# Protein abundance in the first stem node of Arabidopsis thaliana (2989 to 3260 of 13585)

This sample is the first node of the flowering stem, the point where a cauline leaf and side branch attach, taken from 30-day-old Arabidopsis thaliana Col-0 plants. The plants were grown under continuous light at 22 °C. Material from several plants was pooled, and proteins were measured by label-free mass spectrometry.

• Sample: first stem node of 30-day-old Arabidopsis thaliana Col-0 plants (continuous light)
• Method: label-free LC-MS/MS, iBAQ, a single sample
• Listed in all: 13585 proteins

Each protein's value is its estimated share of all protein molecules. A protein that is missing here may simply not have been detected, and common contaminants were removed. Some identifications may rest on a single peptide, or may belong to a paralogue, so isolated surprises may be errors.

symbol	protein_name	amount (ppm)
At3g22290	Endoplasmic reticulum vesicle transporter protein	36
At5g19230	Uncharacterized GPI-anchored protein At5g19230	36
RABG3C	Ras-related protein RABG3c	36
At2g34310	Uncharacterized protein	36
At3g20100	Uncharacterized protein	36
RPL35D	Large ribosomal subunit protein uL29w	36
ETFB	Electron transfer flavoprotein subunit beta, mitochondrial	36
At5g11330	FAD-binding domain-containing protein	36
At1g69340	(thale cress) hypothetical protein	36
NIFU1	NifU-like protein 1, chloroplastic	36
PVA42	Vesicle-associated protein 4-2	36
PAO	Pheophorbide a oxygenase, chloroplastic	36
At1g73180	Eukaryotic translation initiation factor 2A	36
EDD1	Glycine--tRNA ligase, chloroplastic/mitochondrial 2	36
DGK3	Diacylglycerol kinase 3	36
AT2G04039		36
PMRT15	Protein arginine N-methyltransferase 1.5	36
NUP62	Nuclear pore complex protein NUP62	35
EXO84B	Exocyst complex component EXO84B	35
FAHD1	Oxaloacetate tautomerase FAHD1, mitochondrial	35
At1g27350	At1g27330	35
At1g65010	Putative WEB family protein At1g65010, chloroplastic	35
At1g11905	Endoplasmic reticulum transmembrane protein	35
At5g42220	AT5g42220/K5J14_2	35
RP1	Pyruvate, phosphate dikinase regulatory protein 1, chloroplastic	35
OVA3	Glutamate--tRNA ligase, chloroplastic/mitochondrial	35
BGLU31	Beta-glucosidase 31	35
GALAK	Galacturonokinase	35
YIP4B	Protein YIP4b	35
ndhI	NAD(P)H-quinone oxidoreductase subunit I, chloroplastic	35
CAR10	Protein C2-DOMAIN ABA-RELATED 10	35
TMN2	Transmembrane 9 superfamily member 2	35
At1g33810	Uncharacterized protein	35
LLG1	GPI-anchored protein LLG1	35
FOLD1	Bifunctional protein FolD 1, mitochondrial	35
RH8	DEAD-box ATP-dependent RNA helicase 8	35
HMGB5	High mobility group B protein 5	35
At2g04690	Pyridoxamine 5'-phosphate oxidase family protein	35
PRP8A	Pre-mRNA-processing-splicing factor 8A	35
HISN3	1-(5-phosphoribosyl)-5-[(5-phosphoribosylamino)methylideneamino] imidazole-4-carboxamide isomerase HISN3, chloroplastic	35
At3g28270	UPF0496 protein At3g28270	35
RBG6	Small ribosomal subunit protein mS86	35
CLMP1	Protein CLMP1	35
PPCS1	Phosphopantothenate--cysteine ligase 1	35
AT3G08600		35
CPN60B2	Chaperonin 60 subunit beta 2, chloroplastic	35
PDK	[Pyruvate dehydrogenase (acetyl-transferring)] kinase, mitochondrial	35
NHL10	NDR1/HIN1-like protein 10	35
RPP3A	Large ribosomal subunit protein P3z	35
COV1	Protein CONTINUOUS VASCULAR RING 1	35
At3g61750	Cytochrome b561 and DOMON domain-containing protein At3g61750	35
NAPRT1	Nicotinate phosphoribosyltransferase 1	35
G6PD1	Glucose-6-phosphate 1-dehydrogenase 1, chloroplastic	35
ABCC1	ABC transporter C family member 1	35
At1g66250	Glucan endo-1,3-beta-glucosidase 2	35
TIM17-2	Mitochondrial import inner membrane translocase subunit TIM17-2	35
SNX2A	Sorting nexin 2A	35
At1g26160	5'-deoxynucleotidase	35
SCL30A	Serine/arginine-rich SC35-like splicing factor SCL30A	34
UBC27	Ubiquitin-conjugating enzyme E2 27	34
MNS1	Mannosyl-oligosaccharide 1,2-alpha-mannosidase MNS1	34
CKL2	Casein kinase 1-like protein 2	34
TUBA6	Tubulin alpha-6 chain	34
NLP2	Deaminated glutathione amidase, chloroplastic/cytosolic	34
At3g17380	TRAF-like family protein	34
STT3B	Dolichyl-diphosphooligosaccharide--protein glycosyltransferase subunit STT3B	34
At2g35450	Uncharacterized protein At2g35450	34
RAF24	RAF-like serine/threonine-protein kinase 24	34
TIF3D1	Eukaryotic translation initiation factor 3 subunit D	34
LTP7	Non-specific lipid-transfer protein 7	34
At4g34150	At4g34150	34
At5g37475	Eukaryotic translation initiation factor 3 subunit J	34
AMPD	AMP deaminase	34
NPF8.3	Protein NRT1/ PTR FAMILY 8.3	34
SAC7	Phosphoinositide phosphatase SAC7	34
RBG3	Glycine-rich RNA-binding protein 3, mitochondrial	34
At1g77700	Pathogenesis-related thaumatin superfamily protein	34
CUL1	Cullin-1	34
At1g26300	BSD domain-containing protein	34
NQR		34
APX5	L-ascorbate peroxidase 5, peroxisomal	34
At5g19860	Uncharacterized protein	34
HON4		34
XI-K	Myosin-17	34
At3g21400	Dynein beta chain, ciliary protein	34
At4g05150	Uncharacterized protein AT4g05150	34
At1g31160	HINT 2	34
At5g18400	Anamorsin homolog	34
ndhH	NAD(P)H-quinone oxidoreductase subunit H, chloroplastic	34
GRH1	GRR1-like protein 1	34
ASA2	Anthranilate synthase alpha subunit 2, chloroplastic	34
RDL2	Probable cysteine protease RDL2	34
CYP19-2	Peptidyl-prolyl cis-trans isomerase CYP19-2	34
ARL8B	ADP-ribosylation factor-like protein 8b	34
PME51	Probable pectinesterase/pectinesterase inhibitor 51	34
At4g18930	Cyclic phosphodiesterase	34
TPR3		34
REM19	B3 domain-containing protein REM19	34
NIT4	Bifunctional nitrilase/nitrile hydratase NIT4	34
At2g15320	Leucine-rich repeat (LRR) family protein	34
At4g22530	S-adenosyl-L-methionine-dependent methyltransferases superfamily protein	34
At3g07300	Translation initiation factor eIF2B subunit beta	34
ACA1	Calcium-transporting ATPase 1	34
LSH10	Protein LIGHT-DEPENDENT SHORT HYPOCOTYLS 10	34
SMD1A	Small nuclear ribonucleoprotein SmD1a	34
IRX15	Protein IRREGULAR XYLEM 15	33
At5g35180	ENHANCED DISEASE RESISTANCE protein (DUF1336)	33
At5g05950	(thale cress) hypothetical protein	33
PFD4	Prefoldin subunit 4	33
PDS5A	Sister chromatid cohesion protein PDS5 homolog A	33
SDR3a	Short-chain dehydrogenase reductase 3a	33
SKP1B	SKP1-like protein 1B	33
At1g43690	Uncharacterized protein At1g43690	33
FCLY	Farnesylcysteine lyase	33
CPK21	Calcium-dependent protein kinase 21	33
PNP1	Polyribonucleotide nucleotidyltransferase 1, chloroplastic	33
UGE4	UDP-glucose 4-epimerase 4	33
At5g59250	D-xylose-proton symporter-like 3, chloroplastic	33
PVA41	Vesicle-associated protein 4-1	33
At1g79260	Peroxynitrite isomerase Rv2717c	33
ALY3	THO complex subunit 4C	33
VPS2.1	Vacuolar protein sorting-associated protein 2 homolog 1	33
TRX4	Thioredoxin H4	33
VAMP727	Vesicle-associated membrane protein 727	33
EMB2768	Tyrosine--tRNA ligase, chloroplastic/mitochondrial	33
At5g34940	Heparanase-like protein 3	33
LECRK41	L-type lectin-domain containing receptor kinase IV.1	33
At1g21350	At1g21350	33
SC35	Serine/arginine-rich splicing factor SC35	33
At2g32580	Transmembrane protein, putative (DUF1068)	33
CKA2	Casein kinase II subunit alpha-2	33
GAE6	UDP-glucuronate 4-epimerase 6	33
At5g14260	Uncharacterized protein At5g14260	33
AT4G16200		33
CHI-B	Basic endochitinase B	33
At1g16210	Coiled-coil domain-containing protein	33
OVA2	Isoleucine--tRNA ligase, chloroplastic/mitochondrial	33
TPC1	Two pore calcium channel protein 1	33
PDIL5-1	Protein disulfide-isomerase 5-1	33
At5g52190	At5g52190	33
PGL5	Probable 6-phosphogluconolactonase 5	33
REM1.4	Remorin 1.4	33
VHA-d1	V-type proton ATPase subunit d1	33
At1g22200	Endoplasmic reticulum vesicle transporter protein	33
RPN9B	26S proteasome non-ATPase regulatory subunit 13 homolog B	33
rpl32	Large ribosomal subunit protein bL32c	33
At2g38710	Uncharacterized protein At2g38710	33
RAD23A	Probable ubiquitin receptor RAD23a	33
FREE1	Protein FREE1	33
AL1	PHD finger protein ALFIN-LIKE 1	33
IRX9	Beta-1,4-xylosyltransferase IRX9	33
At4g16180	Uncharacterized protein	33
AAPT2	Choline/ethanolaminephosphotransferase 2	33
At2g39420	Putative phospholipase	32
At1g66130	NAD(P)-binding Rossmann-fold superfamily protein	32
TRPA1	Tryptophan synthase alpha chain	32
PECT1	Ethanolamine-phosphate cytidylyltransferase	32
RGLG4	E3 ubiquitin-protein ligase RGLG4	32
CYSD2	Bifunctional L-3-cyanoalanine synthase/cysteine synthase D2	32
HSP70-16	Heat shock 70 kDa protein 16	32
BCHC2	BEACH domain-containing protein C2	32
S-ACP-DES1	Stearoyl-[acyl-carrier-protein] 9-desaturase 1, chloroplastic	32
RACK1B	Small ribosomal subunit protein RACK1y	32
PGLP2	Phosphoglycolate phosphatase 2	32
RD22	BURP domain protein RD22	32
OVA4	Tryptophan--tRNA ligase, chloroplastic/mitochondrial	32
ASB1	Anthranilate synthase beta subunit 1, chloroplastic	32
TED7	Protein TRACHEARY ELEMENT DIFFERENTIATION-RELATED 7	32
At3g26380	Alpha-galactosidase	32
GAD1	Glutamate decarboxylase 1	32
GEBPL	GLABROUS1 enhancer-binding protein-like	32
At5g61970	Signal recognition particle subunit SRP68	32
NFS2	Cysteine desulfurase 1, chloroplastic	32
TPR4		32
LKR/SDH	Alpha-aminoadipic semialdehyde synthase	32
At1g42480	TLR4 regulator/MIR-interacting MSAP protein	32
At5g49900	Non-lysosomal glucosylceramidase	32
SPHK2	Sphingosine kinase 2	32
COX6A	Cytochrome c oxidase subunit 6a, mitochondrial	32
HO3	Heme oxygenase 3, chloroplastic	32
NIFU4	NifU-like protein 4, mitochondrial	32
KINUA	Kinesin-like protein KIN-UA	32
At2g20280	Zinc finger CCCH domain-containing protein 21	32
At1g10510	Emb2004	32
At4g02370	AT4g02370 protein	32
AT5G26260		32
AT4G29520		32
At1g28580	GDSL esterase/lipase At1g28580	32
LSM7	Sm-like protein LSM7	32
CRK9	Putative cysteine-rich receptor-like protein kinase 9	32
SNF4	Sucrose nonfermenting 4-like protein	32
JOX2	Jasmonate-induced oxygenase 2	32
At4g12340	AT4g12340/T4C9_180	32
IAR1	IAA-alanine resistance protein 1	32
At3g17930	DAC	32
PAS2	Very-long-chain (3R)-3-hydroxyacyl-CoA dehydratase PASTICCINO 2	32
COG7	Conserved oligomeric Golgi complex subunit 7	32
AT3G24200		32
PER69	Peroxidase 69	32
At1g19880	Regulator of chromosome condensation (RCC1) family protein	32
At4g25680	PPPDE domain-containing protein	32
ETFQO	Electron transfer flavoprotein-ubiquinone oxidoreductase, mitochondrial	32
MBS2	Protein METHYLENE BLUE SENSITIVITY 2	32
At2g15860	DUF7798 domain-containing protein	32
UBC28	Ubiquitin-conjugating enzyme E2 28	32
RTM1	Protein RESTRICTED TEV MOVEMENT 1	32
HMT3	Homocysteine S-methyltransferase 3	32
PAE2	Proteasome subunit alpha type-5-B	32
SEC6	Exocyst complex component SEC6	32
At1g80030	AT1G80030 protein	32
FKBP18	Peptidyl-prolyl cis-trans isomerase FKBP18, chloroplastic	32
GB1	Guanine nucleotide-binding protein subunit beta	32
PGDH3	D-3-phosphoglycerate dehydrogenase 3, chloroplastic	32
At2g20560	J domain-containing protein	32
QQT2	GPN-loop GTPase QQT2	32
IPMS1	2-isopropylmalate synthase 1, chloroplastic	32
ATG8A	Autophagy-related protein 8a	32
MES16	pFDCC methylesterase MES16	32
AT2G30000		32
At5g64400	(thale cress) hypothetical protein	32
At3g21140	Pyridoxamine 5'-phosphate oxidase family protein	32
UFD1		31
DELTA-OAT	Ornithine aminotransferase, mitochondrial	31
CESA3	Cellulose synthase A catalytic subunit 3 [UDP-forming]	31
RABA1D	Ras-related protein RABA1d	31
BAG3	BAG family molecular chaperone regulator 3	31
AT5G40490		31
HMGCL	Hydroxymethylglutaryl-CoA lyase, mitochondrial	31
At5g14790	TOG domain-containing protein	31
PNSL1	Photosynthetic NDH subunit of lumenal location 1, chloroplastic	31
PRN2	Pirin-like protein 2	31
ALDH3I1	Aldehyde dehydrogenase family 3 member I1, chloroplastic	31
At1g19170	(thale cress) hypothetical protein	31
At3g45770	Enoyl-[acyl-carrier-protein] reductase, mitochondrial	31
FDC2	Ferredoxin C 2, chloroplastic	31
At5g19050	Uncharacterized protein	31
PAP8	Probable plastid-lipid-associated protein 8, chloroplastic	31
At1g12380	DUF7963 domain-containing protein	31
NADP-ME4	NADP-dependent malic enzyme 4, chloroplastic	31
At3g59840	Allyl alcohol dehydrogenase-like protein	31
At5g64816	Uncharacterized protein At5g64816	31
CXE4	Probable carboxylesterase 4, mitochondrial	31
At5g04710	aspartyl aminopeptidase	31
At3g22560	Acyl-CoA N-acyltransferases (NAT) superfamily protein	31
DEGP5	Protease Do-like 5, chloroplastic	31
At3g54440	beta-galactosidase	31
ABCB25	ABC transporter B family member 25, mitochondrial	31
GSTF7	Glutathione S-transferase F7	31
At2g30930	Expressed protein	31
AT2G40316		31
TOZ	Protein TORMOZ EMBRYO DEFECTIVE	31
At5g39590	(thale cress) hypothetical protein	31
ABCC2	ABC transporter C family member 2	31
At2g30695	peptidylprolyl isomerase	31
At4g15545	Uncharacterized protein At4g15545	31
SBE2.1	1,4-alpha-glucan-branching enzyme 2-1, chloroplastic/amyloplastic	31
AL3	PHD finger protein ALFIN-LIKE 3	31
P4H9	Probable prolyl 4-hydroxylase 9	31
At2g16710	Iron-sulfur assembly protein IscA-like 1, mitochondrial	31
SEC10a	Exocyst complex component SEC10a	31
AT5G42090		31
At5g17190	Endoplasmic reticulum transmembrane protein	31
At5g67630	RuvB-like helicase	31
NET1C	Protein NETWORKED 1C	31
At1g66070	Eukaryotic translation initiation factor 3 subunit J	31
LIF2	Heterogeneous nuclear ribonucleoprotein Q	31
PROC1	Pyrroline-5-carboxylate reductase	31
At1g16740	50S ribosomal protein L20	31
UGT78D2	Flavonol 3-O-glucosyltransferase	31
SE	Serrate RNA effector molecule	30
At5g45160	Protein ROOT HAIR DEFECTIVE 3 homolog 2	30
VPS18	Vacuolar sorting protein 18	30